PC P-16:0_20:5

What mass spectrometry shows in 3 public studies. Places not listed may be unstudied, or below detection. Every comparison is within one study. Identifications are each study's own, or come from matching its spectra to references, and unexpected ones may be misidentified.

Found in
  blood plasma (Homo sapiens)	2 studies
  hepatopancreas (Macrobrachium rosenbergii)	1 study

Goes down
  rheumatoid arthritis not responding to treatment vs healthy, in human blood plasma: 2.7x (n=10)